trans-4-Hydroxyproline

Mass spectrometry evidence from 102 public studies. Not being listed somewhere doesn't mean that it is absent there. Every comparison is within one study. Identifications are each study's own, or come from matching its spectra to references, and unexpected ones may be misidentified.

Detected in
• blood plasma (Homo sapiens)  10 studies
• blood serum (Homo sapiens)  7 studies
• feces (Mus musculus)  7 studies
• blood serum (Mus musculus)  7 studies
• feces (Homo sapiens)  5 studies
• urine (Homo sapiens)  4 studies
• blood plasma (Mus musculus)  4 studies
• heart (Mus musculus)  3 studies
• brain (Mus musculus)  3 studies
• head (Drosophila melanogaster)  2 studies
• HEK293 cells (Homo sapiens)  2 studies
• breast milk (Homo sapiens)  2 studies
• liver (Mus musculus)  2 studies
• gastrocnemius muscle (Mus musculus)  2 studies
• embryonic fibroblasts (Mus musculus)  2 studies
• grain (Oryza sativa)  2 studies
• cecal contents (Rattus norvegicus)  2 studies
• blood serum (Sus scrofa)  2 studies
• seed (Amaranthus caudatus)  1 study
• cultured cells (Candida albicans)  1 study
• ovary (Capra hircus)  1 study
• shoot apical meristem (Carica papaya)  1 study
• whole body (Drosophila melanogaster)  1 study
• feces (Felis catus)  1 study
• cecal contents (Gallus gallus)  1 study
• liver (Gallus gallus)  1 study
• H1792 cells (Homo sapiens)  1 study
• colostrum (Homo sapiens)  1 study
• cerebrospinal fluid (Homo sapiens)  1 study
• bronchial epithelial lining fluid (Homo sapiens)  1 study
• nasal lavage fluid (Homo sapiens)  1 study
• sputum (Homo sapiens)  1 study
• Ramos cells (Homo sapiens)  1 study
• B cells (Homo sapiens)  1 study
• B cells (Homo sapiens with Human gammaherpesvirus 4)  1 study
• PC-3M cells (Homo sapiens)  1 study
• patient-derived xenograft tumor (Homo sapiens with Mus musculus)  1 study
• breast tumor (Homo sapiens)  1 study
• meconium (Homo sapiens)  1 study
• MCF-7 cells (Homo sapiens)  1 study
• MDA-MB-231 cells (Homo sapiens)  1 study
• glioblastoma xenograft (Homo sapiens with Mus musculus)  1 study
• colorectum (Homo sapiens)  1 study
• Panc 10.05 cells (Homo sapiens)  1 study
• blood plasma (Macaca fascicularis with Plasmodium knowlesi)  1 study
• blood plasma (Macaca mulatta with Plasmodium coatneyi)  1 study
• blood plasma (Macaca mulatta with Plasmodium knowlesi)  1 study
• bone marrow plasma (Macaca mulatta with Plasmodium knowlesi)  1 study
• lung (Mus musculus)  1 study
• feces (Mus musculus with Romboutsia ilealis)  1 study
• heart left ventricle (Mus musculus)  1 study
• hepatocellular carcinoma (Mus musculus)  1 study
• colon contents (Mus musculus)  1 study
• MSIE cells (Mus musculus)  1 study
• cecal contents (Mus musculus)  1 study
• embryonic stem cells (Mus musculus)  1 study
• placenta (Mus musculus)  1 study
• fetal serum (Mus musculus)  1 study
• cerebral cortex (Mus musculus)  1 study
• induced renal tubular epithelial cells (Mus musculus)  1 study
• mIMCD-3 cells (Mus musculus)  1 study
• kidney (Mus musculus)  1 study
• striatum (Mus musculus)  1 study
• quadriceps muscle (Mus musculus)  1 study
• root (Nicotiana tabacum)  1 study
• longissimus dorsi muscle (Oryctolagus cuniculus)  1 study
• longissimus dorsi muscle (Ovis aries)  1 study
• feces (Panthera tigris altaica)  1 study
• blood serum (Rattus norvegicus)  1 study
• liver (Rattus norvegicus)  1 study
• leaf (Solanum tuberosum)  1 study

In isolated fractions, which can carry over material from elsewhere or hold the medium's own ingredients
• cultured cells, culture medium (Enterococcus faecalis)  1 study
• cultured cells, culture medium (Klebsiella aerogenes)  1 study
• cultured cells, culture medium (Morganella morganii)  1 study
• MSIE cells, culture medium (Mus musculus)  1 study
• cultured cells, culture medium (Proteus mirabilis)  1 study
• cultured cells, culture medium (Providencia stuartii)  1 study
• cultured cells, culture medium (Staphylococcus aureus)  1 study

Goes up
• ultra-processed diet vs unprocessed diet (2 weeks each, crossover) — fasting blood plasma of adults in an inpatient feeding trial — 1.8× (n=20)
• day 21 vs day 10 of experimental autoimmune myocarditis, vehicle-treated — blood plasma of male BALB/c mice with experimental autoimmune myocarditis — 1.5× (n=6)
• 70 vs 30 days after pollination — embryos of developing Juglans mandshurica fruit — 2.7× (n=3)
• bacterial colonization vs germ-free, at 9 weeks — feces of gnotobiotic C57BL/6J mice — 2.8× (n=4)
• bacteria plus yeast colonization vs germ-free, at 9 weeks — feces of gnotobiotic C57BL/6J mice — 1.7× (n=4)
• redeye mutant vs iso31 control — heads of mixed-sex adult Drosophila melanogaster on the iso31 background — 2.9× (n=5)
• 2 mM butyrate (2 days) vs untreated — immortalized mouse small intestinal epithelial (MSIE) cells — 1.8× (n=4)

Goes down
• calorie restriction (fasted overnight) vs ad libitum feeding (not fasted) — blood serum of 87-week-old female C57BL/6J mice — 2× (n=8)
• calorie restriction in two meals (fasted overnight) vs ad libitum feeding (not fasted) — blood serum of 87-week-old female C57BL/6J mice — 1.6× (n=8)
• postnatal day 56 vs postnatal day 21, vehicle-treated — mid-brain segment including basal ganglia of C57BL/6 mice — 1.9× (n=6)
• black rice varieties vs red rice varieties — mature unmilled grains of Asian rice (Oryza sativa) varieties — 1.7× (n=24)
• hd4 mutant vs wild type — dehusked grain of Hassawi red rice (Oryza sativa) — 1.7× (n=3)